# Metabolites of water-sprayed Nicotiana tabacum leaf after 72 h solid-state fermentation (positive ion mode)

Tobacco leaf strands were sprayed with sterile water and kept at 35 °C and 70% relative humidity for 72 h, with stirring every few hours. They serve as the control for inoculation with an enzyme-secreting Bacillus velezensis strain. Cold methanol extracts were run on reverse-phase liquid chromatography with positive-mode mass spectrometry.

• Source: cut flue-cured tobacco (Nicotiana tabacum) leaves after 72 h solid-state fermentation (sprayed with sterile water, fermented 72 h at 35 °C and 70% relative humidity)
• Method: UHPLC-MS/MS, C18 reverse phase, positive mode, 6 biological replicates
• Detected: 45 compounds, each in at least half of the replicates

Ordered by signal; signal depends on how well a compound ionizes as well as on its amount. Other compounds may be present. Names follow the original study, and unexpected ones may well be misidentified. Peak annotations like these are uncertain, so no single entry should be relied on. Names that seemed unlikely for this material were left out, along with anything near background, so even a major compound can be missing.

• Nicotine
• Proline
• Choline
• Cotinine
• Phenylalanine
• Trigonelline
• Chlorogenic acid
• Nornicotine
• Pyroglutamic acid
• Nicotine 1-oxide
• Adenosine
• LPC 16:0
• Isoquercitrin
• LPC 18:2
• LPC 18:1
• Isophorone
• beta-Ionone
• LPC 18:3
• Tyrosine
• Maltose
• Ketoisophorone
• Adenine
• Gly-Phe
• Feruloylputrescine
• 3-Succinoylpyridine
• Geranylacetone
• Pheophorbide A
• Tryptophan
• Abscisic acid
• Indole-3-acetic acid
• Esculetin
• Glutamine
• Riboflavin
• Asparagine
• MG 18:0
• Cyclo(Pro-Tyr)
• Cytidine
• Gluconic acid
• PC 18:2_18:3
• LPE 18:1
• PC 18:3_18:3
• Stigmasterol
• DGDG 18:3_18:3
• Allantoin
• PC 18:1_18:2

Nicotine far outranks every other compound. It is joined by related pyridine alkaloids, including nornicotine, cotinine, nicotine 1-oxide and 3-succinoylpyridine, a nicotine breakdown product. Carotenoid-derived volatiles that contribute to tobacco aroma, such as beta-ionone, isophorone, ketoisophorone and geranylacetone, are also detected, along with proline and the chlorophyll breakdown product pheophorbide A.